Oat groat metabolites (positive-ion LC-MS) under 280 versus 0 kg/ha applied nitrogen, Herefordshire field trial 2015

Four winter oat cultivars were field-grown at Rosemaund, Herefordshire, in the 2014–15 season. The plots received either no fertiliser nitrogen or 280 kg N/ha of ammonium nitrate in split spring applications. Groat extracts were profiled by reverse-phase UHPLC-Orbitrap MS in positive ion mode. Avenanthramides are oat-specific phenolic amides with antioxidant activity.

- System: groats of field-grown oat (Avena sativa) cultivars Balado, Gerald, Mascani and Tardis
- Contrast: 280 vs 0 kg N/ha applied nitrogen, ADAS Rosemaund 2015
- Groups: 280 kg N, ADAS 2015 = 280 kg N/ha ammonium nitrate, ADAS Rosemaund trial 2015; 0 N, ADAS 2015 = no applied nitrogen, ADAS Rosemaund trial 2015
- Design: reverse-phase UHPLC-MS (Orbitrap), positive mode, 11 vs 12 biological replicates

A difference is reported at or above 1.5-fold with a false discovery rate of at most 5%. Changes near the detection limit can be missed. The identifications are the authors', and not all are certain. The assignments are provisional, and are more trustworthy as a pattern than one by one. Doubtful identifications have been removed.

Of 65 compounds compared, 15 were higher and 11 lower in “280 kg N, ADAS 2015” than in “0 N, ADAS 2015”.

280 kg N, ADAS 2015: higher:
LPC 18:0: 5.3x, 11/11 agree; LPE 16:0: 3.9x, 11/11 agree; LPC 18:1: 2.8x, 11/11 agree; LPC 16:0: 2.7x, 11/11 agree; MG 16:0: 2.4x, 11/11 agree; LPE 18:2: 2.3x, 11/11 agree; Tryptophan: 2.2x, 10/11 agree; Arginine: 2x, 10/11 agree; Asparagine: 1.9x, 11/11 agree; LPC 18:2: 1.9x, 11/11 agree; Abscisic acid: 1.7x, 11/11 agree; LPC 18:3: 1.6x, 11/11 agree; Aspartic acid: 1.6x, 11/11 agree; MG 18:2: 1.6x, 11/11 agree; Proline: 1.5x, 11/11 agree.

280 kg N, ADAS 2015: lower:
Avenanthramide G: 4.2x, 11/11 agree; Avenanthramide P: 2.8x, 11/11 agree; Avenanthramide B: 2.5x, 11/11 agree; Avenanthramide N: 2.4x, 11/11 agree; Avenanthramide H: 2.4x, 11/11 agree; Avenanthramide C: 2.2x, 11/11 agree; Avenanthramide K: 2.1x, 11/11 agree; Avenanthramide A: 2.1x, 11/11 agree; Avenanthramide E: 2.1x, 11/11 agree; Avenanthramide D: 1.7x, 11/11 agree; Avenanthramide F: 1.5x, 10/11 agree.

Besides the lysophospholipids, several free amino acids rose with high nitrogen: tryptophan, arginine, asparagine, aspartic acid and proline. Abscisic acid was also higher. Every one of the eleven avenanthramides listed decreased.